Title: Metabolites of normal yak lung tissue measured by positive-mode LC-MS

Adult domestic yaks (Bos grunniens) from the Tibetan plateau were sampled at slaughter, and lungs that showed no fibrosis were used as the normal reference for a study of hypoxia-associated pulmonary fibrosis. Tissue extracts were profiled by untargeted reverse-phase liquid chromatography–mass spectrometry in positive ionization mode, which favours amines, choline compounds and acylcarnitines.

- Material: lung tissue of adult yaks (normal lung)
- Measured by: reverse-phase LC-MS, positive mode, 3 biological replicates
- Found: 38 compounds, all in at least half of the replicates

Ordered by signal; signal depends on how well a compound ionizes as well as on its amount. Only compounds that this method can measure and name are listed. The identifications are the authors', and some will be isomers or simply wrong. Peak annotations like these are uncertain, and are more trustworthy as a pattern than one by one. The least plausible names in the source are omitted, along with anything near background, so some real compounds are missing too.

Rank	Metabolite
1	Glutamic acid
2	Glutamine
3	Phosphocholine
4	CAR 3:0
5	Imidazoleacetic acid
6	Dimethylglycine
7	N6,N6,N6-Trimethyllysine
8	ADMA
9	N6-Methyllysine
10	Nicotinamide
11	Urocanic acid
12	Ergothioneine
13	Acetylcholine
14	gamma-Glu-Glu
15	Pipecolic acid
16	Pantothenic acid
17	Carnosine
18	Ornithine
19	Threonine
20	Citrulline
21	Oleoyl ethanolamide
22	Asparagine
23	N6-Acetyllysine
24	Pyridoxamine
25	Methionine
26	Kynurenine
27	Palmitoylethanolamide
28	Oleic acid
29	gamma-Glu-Ala
30	N-Acetylornithine
31	Sphingosine
32	Riboflavin
33	GMP
34	Adenosine
35	CMP
36	Ureidopropionic acid
37	Cholesterol
38	Indolelactic acid

Glutamic acid and glutamine top the list, followed by phosphocholine, a precursor of the phosphatidylcholine that dominates lung surfactant. Several methylated lysine and arginine derivatives (trimethyllysine, methyllysine, ADMA) appear, which are released when proteins carrying these modifications are broken down. Ergothioneine is a dietary compound taken up from feed, and blood retained in the lung contributes to the profile.